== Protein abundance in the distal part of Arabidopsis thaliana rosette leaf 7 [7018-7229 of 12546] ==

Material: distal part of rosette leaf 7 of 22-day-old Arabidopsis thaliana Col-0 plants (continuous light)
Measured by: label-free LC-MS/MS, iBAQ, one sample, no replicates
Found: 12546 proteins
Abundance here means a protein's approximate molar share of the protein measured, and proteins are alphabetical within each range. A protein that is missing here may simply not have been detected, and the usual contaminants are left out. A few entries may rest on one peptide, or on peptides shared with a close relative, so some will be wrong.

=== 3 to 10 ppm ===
2-succinylbenzoate--CoA ligase, chloroplastic/peroxisomal (AAE14) [Q8VYJ1]; AT-hook motif nuclear-localized protein 11 (AHL11) [Q8L7L5]; PHD finger protein ALFIN-LIKE 2 (AL2) [Q9SRM4]; Phospholipid-transporting ATPase 2 (ALA2) [P98205]; DNA N(6)-methyladenine demethylase ALKBH1A (ALKBH1A) [Q9SA98]; AMSH-like ubiquitin thioesterase 1 (AMSH1) [Q8VYB5]; Ubiquinol oxidase 1a, mitochondrial (AOX1A) [Q39219]; Ubiquinol oxidase 1b, mitochondrial (AOX1B) [O23913]; Anaphase-promoting complex subunit 6 (APC6) [B3DNN5]; Protein ALTERED PHOSPHATE STARVATION RESPONSE 1 (APSR1) [A0A178VBJ0]; Auxin response factor 19 (ARF19) [Q8RYC8]; AT-rich interactive domain-containing protein 1 (ARID1) [Q84JT7]; ARO3 [AT4G36030]; Actin-related protein 5 (ARP5) [Q940Z2]; SKP1-like protein 4 (ASK4) [Q9LNT9]; Aspartate aminotransferase, cytoplasmic isozyme 2 (ASP4) [P46646]; Pentatricopeptide repeat-containing protein At1g03100, mitochondrial (At1g03100) [Q9SA60]; Small ribosomal subunit protein bS18c (At1g07210) [AT1G07210]; Calcium-dependent lipid-binding (CaLB domain) family protein (At1g07310) [AT1G07310]; AT1G10300; Endoplasmic reticulum transmembrane protein (At1g11905) [AT1G11905].
Protein HGH1 homolog (At1g14300) [AT1G14300]; AT1G18360; AT1G18680; AT1G28530; Calcyclin-binding protein (At1g30070) [AT1G30070]; At1g30130 (At1g30130) [AT1G30130]; (thale cress) hypothetical protein (At1g30260) [AT1G30260]; P-loop containing nucleoside triphosphate hydrolases superfamily protein (At1g33290) [AT1G33290]; AT1G42470; AAA-ATPase At1g43910 (At1g43910) [Q9LP11]; RanBP2-type domain-containing protein (At1g48570) [AT1G48570]; O-methyltransferase family protein (At1g51990) [AT1G51990]; Basic-leucine zipper (BZIP) transcription factor family protein (At1g58110) [AT1G58110]; ARM repeat superfamily protein (At1g61350) [AT1G61350]; At1g61690 (At1g61690) [AT1G61690]; Nucleolar protein (At1g63810) [AT1G63810]; At1g64385 (At1g64385) [AT1G64385]; Exostosin family protein (At1g67410) [AT1G67410]; MICOS complex subunit Mic10 (At1g72170) [AT1G72170]; Probable choline kinase 2 (At1g74320) [Q8L518]; Putative cytochrome P450 (At1g75130) [AT1G75130].
NAD(P)-binding Rossmann-fold superfamily protein (At1g76470) [AT1G76470]; DNA helicase (At2g03270) [AT2G03270]; Pre-mRNA-splicing factor SYF2 (At2g16860) [AT2G16860]; AT2G17240; Uncharacterized protein At2g24330 (At2g24330) [Q9ZQ34]; 3'-5' exonuclease domain-containing protein / K homology domain-containing protein / KH domain-containing protein (At2g25910) [AT2G25910]; Duplicated homeodomain-like superfamily protein (At2g38090) [AT2G38090]; Cytochrome C oxidase subunit (At2g38780) [AT2G38780]; (thale cress) hypothetical protein (At2g41650) [AT2G41650]; Uncharacterized protein At2g46560 (At2g46560) [AT2G46560]; non-specific serine/threonine protein kinase (At3g06620) [AT3G06620]; J domain-containing protein (At3g08910) [AT3G08910]; Transducin/WD40 repeat-like superfamily protein (At3g09080) [AT3G09080]; AT3G09690; (thale cress) hypothetical protein (At3g13510) [AT3G13510]; Geranylgeranyl pyrophosphate synthase 10, mitochondrial (At3g20160) [Q9LJY2]; Piriformospora indica-insensitive protein 2 (At3g25670) [AT3G25670]; Zinc finger CCCH domain-containing protein 42 (At3g47120) [Q9SD61]; Uncharacterized acetyltransferase At3g50280 (At3g50280) [Q9SND9]; Threonine-tRNA ligase 2 (At3g57320) [AT3G57320]; RNA cytidine acetyltransferase 2 (At3g57940) [Q9M2Q4].
Integrin-linked protein kinase family (At3g58760) [AT3G58760]; (thale cress) hypothetical protein (At3g60670) [AT3G60670]; RING-type E3 ubiquitin transferase (At3g61180) [AT3G61180]; At4g10100 (At4g10110) [AT4G10110]; Auxilin-related protein 2 (At4g12770) [Q0WQ57]; Ypt/Rab-GAP domain of gyp1p superfamily protein (At4g13730) [AT4G13730]; (thale cress) hypothetical protein (At4g17650) [AT4G17650]; Major facilitator superfamily protein (At4g19450) [AT4G19450]; RRM domain-containing protein (At4g24270) [AT4G24270]; NADH dehydrogenase [ubiquinone] 1 alpha subcomplex subunit 12 (At4g26965) [AT4G26965]; Methyltransferase-like protein 5 (At4g28830) [AT4G28830]; (thale cress) hypothetical protein (At4g38260) [AT4G38260]; Thaumatin-like protein (At4g38670) [AT4G38670]; GDSL esterase/lipase At5g03610 (At5g03610) [Q9LZS7]; Transmembrane CLPTM1 family protein (At5g08500) [AT5G08500]; 18S rRNA aminocarboxypropyltransferase (At5g10070) [AT5G10070]; AT5G11480; Probable magnesium transporter NIPA9 (At5g11960) [Q8RWH8]; ABC family ABC transporter, putative (DUF3511) (At5g11970) [AT5G11970]; Proline-rich protein (At5g15780) [AT5G15780]; Neprosin PEP catalytic domain-containing protein (At5g18460) [AT5G18460].
At5g18940 (At5g18940) [AT5G18940]; At5g22040 (At5g22040) [AT5G22040]; Uncharacterized protein (At5g23510) [AT5G23510]; Uncharacterized protein (At5g38300) [AT5G38300]; AT5G42860; 1-aminocyclopropane-1-carboxylate oxidase homolog 9 (At5g43440) [Q9LSW7]; Alpha N-terminal protein methyltransferase 1 (At5g44450) [Q5PP70]; AT5G51260; Transmembrane protein 245 (At5g55960) [AT5G55960]; Uncharacterized protein (At5g59080) [AT5G59080]; Uncharacterized protein At5g59500 (At5g59500) [AT5G59500]; Complex I assembly factor TIMMDC1, mitochondrial (At5g63000) [AT5G63000]; Protein ecdysoneless homolog (At5g65490) [Q9LSM5]; Uncharacterized protein (At5g65650) [AT5G65650]; Protein arginine N-methyltransferase 2 (At5g65860) [AT5G65860]; Cysteine protease ATG4b (ATG4B) [Q9M1Y0]; Autophagy-related protein 8d (ATG8D) [Q9SL04]; Autophagy-related protein 8f (ATG8F) [Q8VYK7]; Ankyrin repeat-containing protein BDA1 (BAD1) [Q8GYH5]; Beta-amylase 8 (BAM8) [Q9FH80]; 2-oxoisovalerate dehydrogenase subunit beta 1, mitochondrial (BCDH BETA1) [Q9SAV3].
BTB/POZ and MATH domain-containing protein 4 (BPM4) [Q9SRV1]; BRAP2 RING ZnF UBP domain-containing protein 1 (BRIZ1) [E5KGE0]; Cellulose synthase A catalytic subunit 2 [UDP-forming] (CESA2) [O48947]; CBL-interacting serine/threonine-protein kinase 10 (CIPK10) [Q9C562]; Casein kinase II subunit beta-3 (CKB3) [O81275]; GTP 3',8-cyclase, mitochondrial (CNX2) [Q39055]; RNA polymerase II C-terminal domain phosphatase-like 4 (CPL4) [Q00IB6]; Cysteine-rich receptor-like protein kinase 14 (CRK14) [Q8H199]; Probable serine/threonine-protein kinase CST (CST) [P27450]; Protein COP1 SUPPRESSOR 2 (CSU2) [F4HVZ5]; Cytochrome P450 71B23 (CYP71B23) [Q9LTM0]; Peptidyl-prolyl cis-trans isomerase CYP95 (CYP95) [Q8RWY7]; Derlin-2.2 (DER2.2) [Q9ZS88]; Putative lipid-transfer protein DIR1 (DIR1) [Q8W453]; Dirigent protein 21 (DIR21) [Q9SS03]; Probable inactive DNA (cytosine-5)-methyltransferase DRM3 (DRM3) [Q8H1E8]; DNA-damage-repair/toleration protein 111 (DRT111) [P42698]; Protein ENHANCED DISEASE RESISTANCE 2 (EDR2) [F4JSE7]; Elongator complex protein 5 (ELP5) [F4IQJ2]; Endonuclease 5 (ENDO5) [F4JJL3]; Protein EXORDIUM-like 2 (EXL2) [Q9FE06].
Exocyst complex component EXO70B1 (EXO70B1) [Q9FGH9]; Ferredoxin-2, chloroplastic (FD2) [P16972]; rRNA 2'-O-methyltransferase fibrillarin 2 (FIB2) [Q94AH9]; ATP-dependent zinc metalloprotease FTSH 10, mitochondrial (FTSH10) [Q8VZI8]; Probable galacturonosyltransferase 13 (GAUT13) [Q0WV13]; Guanine nucleotide-binding protein subunit gamma 1 (GG1) [Q9FDX9]; GRF1-interacting factor 2 (GIF2) [Q9MAL9]; GBF-interacting protein 1-like (GIP1L) [A4FVR1]; GDP-mannose transporter GONST3 (GONST3) [Q9S845]; Glutathione S-transferase F12 (GSTF12) [Q9FE46]; Glutathione S-transferase F4 (GSTF4) [Q84TK0]; Protein phosphatase 2C 16 (HAB1) [Q9CAJ0]; Elongator complex protein 3 (HAG3) [Q93ZR1]; Iron-sulfur cluster co-chaperone protein HscB homolog (HSCB) [Q8L7K4]; Heat stress transcription factor A-9 (HSFA9) [Q9LVW2]; Indole glucosinolate O-methyltransferase 1 (IGMT1) [Q9LPU5]; Probable beta-1,4-xylosyltransferase IRX9H (IRX9H) [Q9SXC4]; Lysine-specific demethylase JMJ14 (JMJ14) [Q8GUI6]; Lysine-specific demethylase JMJ21 (JMJ21) [Q9M9E8]; Kinesin-like protein KIN-14M (KIN14M) [P46864]; Ent-kaurene oxidase, chloroplastic (KO) [Q93ZB2].
Lipoyl synthase, chloroplastic (LIP1P) [Q8LEE8]; Sm-like protein LSM1B (LSM1B) [Q8LFL8]; LysM domain receptor-like kinase 3 (LYK3) [F4IB81]; Protein LYK5 (LYK5) [O22808]; Mitotic spindle checkpoint protein MAD1 (MAD1) [Q9LTY1]; Methionine aminopeptidase 1C, chloroplastic/mitochondrial (MAP1C) [Q9FV51]; DNA replication licensing factor MCM7 (MCM7) [P43299]; Mediator of RNA polymerase II transcription subunit 25 (MED25) [Q7XYY2]; Mediator of RNA polymerase II transcription subunit 8 (MED8) [Q4V3C1]; MAG2-interacting protein 2 (MIP2) [Q9FIN7]; Protein-tyrosine-phosphatase MKP1 (MKP1) [Q9C5S1]; Protein MLN51 homolog (MLN51) [Q93ZJ9]; Protein MODIFIER OF SNC1 1 (MOS1) [Q9SB63]; Thioredoxin-like fold domain-containing protein MRL7L, chloroplastic (MRL7L) [Q9SKB6]; Metal tolerance protein C4 (MTPC4) [Q8H1G3]; Protein NBR1 homolog (NBR1) [Q9SB64]; Nudix hydrolase 9 (NUDT9) [Q8VYR2]; Protein OBERON 4 (OBE4) [Q84TI3]; O-fucosyltransferase 39 (OFUT39) [Q0WUZ5]; Protein PHOSPHATE STARVATION RESPONSE 1 (PHR1) [Q94CL7]; CDP-diacylglycerol--inositol 3-phosphatidyltransferase 1 (PIS1) [Q8LBA6].
Pectinesterase inhibitor 7 (PMEI7) [Q9SB37]; PRA1 family protein D (PRA1D) [P93829]; Probable protein arginine N-methyltransferase 3 (PRMT3) [Q0WVD6]; Purine permease 14 (PUP14) [Q9FXH5]; 5-amino-6-(5-phospho-D-ribitylamino)uracil phosphatase, chloroplastic (PYRP2) [Q9LDD5]; RNA-binding KH domain-containing protein RCF3 (RCF3) [Q8W4B1]; Probable RNA-dependent RNA polymerase 4 (RDR4) [O82189]; DEAD-box ATP-dependent RNA helicase 30 (RH30) [Q8W4R3]; Ribonucleoside-diphosphate reductase large subunit (RNR1) [Q9SJ20]; Large ribosomal subunit protein eL22y (RPL22C) [Q9FE58]; Small ribosomal subunit protein eS26y (RPS26A) [P49206]; 26S proteasome regulatory subunit 8 homolog B (RPT6B) [Q94BQ2]; Protein root UVB sensitive 1, chloroplastic (RUS1) [Q7X6P3]; Glycine-rich RNA-binding protein RZ1B (RZ1B) [O22703]; Phosphatidylinositol-3-phosphatase SAC1 (SAC1) [Q7XZU3]; Protein SENESCENCE-ASSOCIATED GENE 21, mitochondrial (SAG21) [Q93WF6]; Probable S-adenosylmethionine carrier 2, chloroplastic (SAMC2) [F4HT41]; Zinc finger A20 and AN1 domain-containing stress-associated protein 1 (SAP1) [Q6NNI8]; G-type lectin S-receptor-like serine/threonine-protein kinase SD2-5 (SD25) [Q8RWZ5]; Protein SUPPRESSOR OF GENE SILENCING 3 (SGS3) [Q9LDX1]; Delta(8)-fatty-acid desaturase 1 (SLD1) [Q9ZRP7].
Serine/arginine-rich splicing factor SR30 (SR30) [Q9XFR5]; Suppressor of RPS4-RLD 1 (SRFR1) [F4JS25]; Serine/threonine-protein kinase SRK2I (SRK2I) [Q39193]; Syntaxin-81 (SYP81) [P59277]; Transcription initiation factor TFIID subunit 4b (TAF4B) [F4K4L7]; Protein trichome birefringence-like 16 (TBL16) [F4K5L5]; Protein TIME FOR COFFEE (TIC) [Q94KE2]; Serine/threonine-protein phosphatase PP1 isozyme 4 (TOPP4) [P48484]; Probable trehalose-phosphate phosphatase I (TPPI) [F4KFG5]; tRNase Z TRZ3, mitochondrial (TRZ3) [Q8VYS2]; UBP1-associated proteins 1B (UBA1B) [Q9SHZ5]; UDP-glycosyltransferase 71B2 (UGT71B2) [Q9LSY8]; UDP-glycosyltransferase 72E1 (UGT72E1) [Q94A84]; UDP-glycosyltransferase 73C5 (UGT73C5) [Q9ZQ94]; Flavonol 3-O-glucosyltransferase UGT89B1 (UGT89B1) [Q9C9B0]; UDP-glycosyltransferase 91A1 (UGT91A1) [Q940V3]; Transcription factor UNE12 (UNE12) [O22768]; VIN3-like protein 1 (VIL1) [Q9LHF5]; Vacuolar protein sorting-associated protein 20 homolog 1 (VPS20.1) [Q8GXN6]; Vacuolar protein sorting-associated protein 60.1 (VPS60-1) [Q9LPN5]; WPP domain-interacting protein 3 (WIP3) [Q94AV5].
Myosin-5 (XI-1) [Q39160]; Xyloglucan galactosyltransferase XLT2 (XLT2) [F4K6F1].